Title: Small-molecule content of human red blood cells from fasted healthy adults (positive-mode HILIC LC-MS)

Venous blood was drawn from healthy adult volunteers after an overnight fast. Red blood cells were separated from plasma by gentle centrifugation and quenched in cold methanol. Polar metabolites were then profiled by hydrophilic-interaction liquid chromatography and Orbitrap mass spectrometry in positive ion mode. Mature red cells lack nuclei and mitochondria and make their energy by glycolysis.

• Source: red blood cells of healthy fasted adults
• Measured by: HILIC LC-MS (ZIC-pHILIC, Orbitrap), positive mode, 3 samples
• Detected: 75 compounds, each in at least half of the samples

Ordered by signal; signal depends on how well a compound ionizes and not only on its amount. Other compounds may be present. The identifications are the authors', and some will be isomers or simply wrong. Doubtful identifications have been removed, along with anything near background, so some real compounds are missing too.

name	seen in
Ergothioneine	3/3
Stachydrine	3/3
Glutathione disulfide	3/3
ATP	3/3
Carnitine	3/3
Creatine	3/3
CAR 2:0	3/3
Betaine	3/3
Hypaphorine	3/3
Creatinine	3/3
Phenylalanine	3/3
Glutamine	3/3
Proline	3/3
Arginine	3/3
CAR 3:0	3/3
Glycerophosphocholine	3/3
ADP	3/3
Tryptophan	3/3
Valine	3/3
Caffeine	3/3
3-Carboxypropyl trimethylammonium	3/3
Nicotinamide	3/3
Citrulline	3/3
AMP	3/3
NAD+	3/3
Tyrosine	3/3
Methionine	3/3
Histidine	3/3
Trimethyllysine	3/3
CAR 10:0	3/3
S-Methylergothioneine	3/3
N-Acetylglucosamine	3/3
Threonine	3/3
Glucosamine	3/3
Ophthalmic acid	2/3
CAR 4:0	3/3
CAR 5:0	3/3
Hippuric acid	3/3
CAR 8:0	3/3
CAR 12:0	3/3
Phenylalanine betaine	3/3
S-Adenosylhomocysteine	3/3
Pantothenic acid	3/3
NADP+	3/3
CAR 6:0	3/3
Methyllysine	3/3
N-Acetylornithine	2/3
4-Aminobenzoic acid	3/3
GDP-glucose	3/3
1-Methyladenosine	3/3
CAR 14:0	3/3
CDP-choline	3/3
Adenine	3/3
Cytidine	3/3
Methylhistidine	3/3
Kynurenine	3/3
NADH	2/3
Dimethyllysine	3/3
IMP	3/3
Hercynine	3/3
Glutamic acid methyl ester	3/3
N-Acetylglutamic acid	3/3
2-Aminoadipic acid	3/3
Adenosine	3/3
Phosphocreatine	3/3
N-Acetylleucine or N-Acetylisoleucine	3/3
Dimethylguanosine	3/3
S-Adenosylmethionine	3/3
N2-Acetyllysine	3/3
1-Methylguanosine	3/3
N-Acetylarginine	3/3
N6-Acetyllysine	3/3
NADPH	3/3
Argininosuccinic acid	3/3
Biotin	2/3

Ergothioneine, a diet-derived antioxidant that red cells acquire through the OCTN1 transporter during their development and then retain, heads the list. Several food-derived compounds also rank high, including the betaines stachydrine and hypaphorine and caffeine, as do carnitine and acetylcarnitine. The cells were separated by low-speed centrifugation, and glutathione disulfide can partly form by oxidation during handling, so some plasma carry-over and oxidation should be allowed for.